== Negative-mode metabolites in a fluconazole-sensitive Trichosporon asahii strain ==

Trichosporon asahii is a basidiomycete yeast that causes infections in humans and animals. This strain, isolated from a giant panda and highly sensitive to the antifungal fluconazole, was grown in yeast extract peptone dextrose (YPD) medium without drug. Cells were harvested by centrifugation and extracted in methanol–water for untargeted reverse-phase LC-MS in negative ion mode.

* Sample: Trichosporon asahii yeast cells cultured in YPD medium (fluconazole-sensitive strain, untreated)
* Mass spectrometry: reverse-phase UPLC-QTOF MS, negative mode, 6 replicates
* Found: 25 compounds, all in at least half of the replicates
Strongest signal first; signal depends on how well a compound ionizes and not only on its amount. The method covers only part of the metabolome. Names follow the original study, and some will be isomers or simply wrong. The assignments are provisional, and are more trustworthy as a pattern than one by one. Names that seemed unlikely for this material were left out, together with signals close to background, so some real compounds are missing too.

1. Trehalose
2. Glycerol 2-phosphate
3. Glucose
4. N-Acetylglucosamine 6-phosphate
5. Malic acid
6. Arginine
7. Citric acid
8. Thymidine
9. 2-Hydroxypalmitic acid
10. 5-Amino-6-ribitylaminouracil
11. 2-Phosphoglyceric acid
12. Gly-Ile
13. Adenine
14. Trehalose 6-phosphate
15. Gluconolactone
16. Xanthosine
17. Guanosine
18. 2-Isopropylmalic acid
19. GDP-mannose
20. Inosine
21. 2-Hydroxystearic acid
22. Cystathionine
23. Mevalonic acid
24. Uridine
25. Deoxyuridine

The storage disaccharide trehalose far outranks everything else, ahead of glycerol 2-phosphate and free glucose. Central carbon metabolism is represented by 2-phosphoglyceric acid, malic acid and citric acid, alongside nucleotide-sugar and cell-wall precursors such as GDP-mannose and N-acetylglucosamine 6-phosphate.